# Metabolites of mung bean sour liquid after 1 h of fermentation, negative-mode LC-MS

Mung bean sour liquid is a traditional fermented food from Luoyang, China, made from mung beans (Vigna radiata) and fermented by a mixed microbial community dominated by lactic acid bacteria such as Lactobacillus and Lactococcus. Liquid from independent batches at a traditional workshop was sampled 1 h into fermentation at ambient temperature (5-10 °C). Metabolites were profiled by reversed-phase LC-MS in negative ion mode.

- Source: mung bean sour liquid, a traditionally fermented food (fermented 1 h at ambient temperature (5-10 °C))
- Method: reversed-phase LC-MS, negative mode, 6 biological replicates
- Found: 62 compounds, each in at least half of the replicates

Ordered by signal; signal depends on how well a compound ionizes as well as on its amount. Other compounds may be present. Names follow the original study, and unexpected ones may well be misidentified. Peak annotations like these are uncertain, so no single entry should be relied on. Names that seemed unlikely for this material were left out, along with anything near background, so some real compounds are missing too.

- gamma-Glutamyl-S-methylcysteine
- Stachyose
- Soyasaponin I
- Malic acid
- Gluconic acid
- Tryptophan
- 9,10,13-TriHOME
- Glycerophosphoinositol
- LPC 16:0
- LPI 16:0
- 2-Isopropylmalic acid
- Homoglutathione
- Glu-Phe
- PC 18:2_18:3
- UDP-galactose
- UDP-N-acetylglucosamine
- N-Acetylphenylalanine
- LPE 16:0
- Hydroxyphenyllactic acid
- LPC 18:2
- Glucose 1-phosphate
- Glu-Val
- 9-HODE
- gamma-Glu-Trp
- 12,13-DiHOME
- Galacturonic acid
- N-Acetylvaline
- Arginine
- Glu-Glu
- LPE 18:2
- Xanthine
- gamma-Glu-Met
- Glycerophosphoethanolamine
- N-Acetylleucine
- LPG 16:0
- PE 18:2_18:3
- Asparagine
- Ser-Val
- LPC 18:0
- Glucose
- LPC 18:1
- N-Acetylglutamic acid
- LPC 18:3
- PE 18:2_18:2
- LPA 18:2
- Val-Val
- Glu-Ala
- LPA 16:0
- Ala-Ala
- Citrulline
- LPE 18:3
- gamma-Glu-Thr
- Ile-Pro
- N-Acetylalanine
- LPE 18:0
- Ser-Leu
- Thr-Ile
- Leu-Ala
- Gln-Ile
- Methionine sulfoxide
- Val-Ile
- Tyr-Ile

Among the strongest signals is gamma-glutamyl-S-methylcysteine, a sulfur-containing dipeptide that is stored in the seeds of Vigna and Phaseolus beans. Stachyose, a raffinose-family oligosaccharide, and soyasaponin I, a legume triterpenoid saponin, are also prominent, consistent with a bean-derived starting liquid. Because they also reflect ionization efficiency, they are not amounts.